dAMP 3'

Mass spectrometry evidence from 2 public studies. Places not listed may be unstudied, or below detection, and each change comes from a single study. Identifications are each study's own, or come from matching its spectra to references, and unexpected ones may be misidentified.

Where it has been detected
• ISE6 cells (Ixodes scapularis): 1 study
• ISE6 cells (Ixodes scapularis with Anaplasma phagocytophilum): 1 study
• ISE6 cells (Ixodes scapularis with Borrelia burgdorferi): 1 study
• ISE6 cells (Ixodes scapularis with Rickettsia buchneri): 1 study
• MSIE cells (Mus musculus): 1 study

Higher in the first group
• 2 mM butyrate (2 days) vs untreated, in immortalized mouse small intestinal epithelial (MSIE) cells: 2.3x (n=4)